## Val-Gly

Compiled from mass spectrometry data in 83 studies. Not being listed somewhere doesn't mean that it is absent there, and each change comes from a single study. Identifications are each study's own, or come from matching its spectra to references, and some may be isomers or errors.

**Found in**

- feces (Homo sapiens) — 12 studies
- feces (Mus musculus) — 7 studies
- blood plasma (Homo sapiens) — 6 studies
- blood serum (Homo sapiens) — 3 studies
- liver (Mus musculus) — 3 studies
- rumen fluid (Bos taurus) — 2 studies
- intestinal contents (Mus musculus) — 2 studies
- blood serum (Mus musculus) — 2 studies
- cecal contents (Mus musculus) — 2 studies
- quadriceps muscle (Mus musculus) — 2 studies
- cecal content (Rattus norvegicus) — 2 studies
- intestinal contents (Acrossocheilus fasciatus) — 1 study
- cultured cells (Alexandrium pacificum) — 1 study
- leaf (Arabidopsis thaliana with Botrytis cinerea) — 1 study
- fruiting body (Auricularia heimuer) — 1 study
- liver (Bos grunniens) — 1 study
- jejunal contents (Bos taurus) — 1 study
- leaf (Camellia sinensis) — 1 study
- liver (Capra hircus) — 1 study
- rumen fluid (Capra hircus) — 1 study
- seed (Chenopodium formosanum) — 1 study
- seed (Chenopodium quinoa) — 1 study
- hindgut (Cyprinus carpio) — 1 study
- hindgut (Cyprinus carpio with Aeromonas hydrophila) — 1 study
- intestinal contents (Cyprinus carpio) — 1 study
- feces (Felis catus) — 1 study
- cecal contents (Gallus gallus) — 1 study
- colostrum (Homo sapiens) — 1 study
- diabetic foot ulcer (Homo sapiens with Staphylococcus aureus) — 1 study
- biliary organoids (Homo sapiens) — 1 study
- colon (Homo sapiens) — 1 study
- bronchial epithelial lining fluid (Homo sapiens) — 1 study
- PC-3M cells (Homo sapiens) — 1 study
- skin (Homo sapiens) — 1 study
- patient-derived xenograft tumor (Homo sapiens with Mus musculus) — 1 study
- breast tumor (Homo sapiens) — 1 study
- meconium (Homo sapiens) — 1 study
- leukocytes (Homo sapiens) — 1 study
- MCF-7 cells (Homo sapiens) — 1 study
- pancreas (Homo sapiens) — 1 study
- ISE6 cells (Ixodes scapularis) — 1 study
- ISE6 cells (Ixodes scapularis with Anaplasma phagocytophilum) — 1 study
- ISE6 cells (Ixodes scapularis with Borrelia burgdorferi) — 1 study
- ISE6 cells (Ixodes scapularis with Rickettsia buchneri) — 1 study
- cultured cells (Komagataella phaffii) — 1 study
- colon (Macaca fascicularis) — 1 study
- seed (Medicago truncatula) — 1 study
- intestinal contents (Micropterus salmoides) — 1 study
- gastrocnemius muscle (Mus musculus) — 1 study
- colonic contents (Mus musculus) — 1 study
- intestinal contents (Mus musculus with Escherichia coli) — 1 study
- skeletal muscle (Mus musculus) — 1 study
- placenta (Mus musculus) — 1 study
- embryonic fibroblasts (Mus musculus) — 1 study
- striatum (Mus musculus) — 1 study
- heart (Mus musculus) — 1 study
- brain (Mus musculus) — 1 study
- rumen fluid (Ovis aries) — 1 study
- colon (Rattus norvegicus) — 1 study
- cultured cells (Saccharomyces cerevisiae) — 1 study
- blood serum (Sus scrofa) — 1 study
- heart (Sus scrofa) — 1 study

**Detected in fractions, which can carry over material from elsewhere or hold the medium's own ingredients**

- cell suspension culture, soluble fraction (Arabidopsis thaliana) — 1 study
- cultured cells, culture medium (Enterococcus faecalis) — 1 study
- cultured cells, culture medium (Limosilactobacillus fermentum) — 1 study
- cultured cells, culture medium (Morganella morganii) — 1 study
- cultured cells, culture medium (Rhizopus microsporus) — 1 study

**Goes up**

- caecum content of female Sprague-Dawley rats | glyphosate 175 mg/kg/day (90 days) vs untreated | 2.7-fold (n=10)
- immortalized mouse embryonic fibroblasts (Pkm2 floxed, Cre-ER) | Pkm2 knockout (4-hydroxytamoxifen-induced Cre-ER) vs wild type | 2.9-fold (n=4)
- hearts of 15-week-old male FVB mice | ErbB2 knock-in plus ERRα knockout vs wild type | 1.5-fold (n=8)

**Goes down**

- conditioned MRS culture medium of Limosilactobacillus fermentum strain M5e grown anaerobically | 6400 µmol/L uric acid (48 h) vs plain MRS medium | 1.7-fold (n=3)
- LB broth culture supernatant for Sphingomonas paucimobilis | Sphingomonas paucimobilis-conditioned vs uninoculated LB medium | 8.1-fold (n=3)
- feces of mice | high-fat diet vs control diet | 4.1-fold (n=3)
- feces of female C57BL/6J mice | antibiotic treatment vs untreated | 3.1-fold (n=8)
- human PC-3M prostate cancer cells | KMT9α siRNA knockdown vs control siRNA (72 h) | 2.7-fold (n=6)
- skin biopsies from the lower leg of older human adults | acute wound edge day 1 vs unwounded skin | 2.3-fold (n=13)
- skin biopsies from the lower leg of older human adults | acute wound edge day 7 vs unwounded skin | 3.5-fold (n=13)
- skin biopsies from the lower leg of older human adults | chronic venous ulcer edge vs unwounded skin | 1.6-fold (n=9)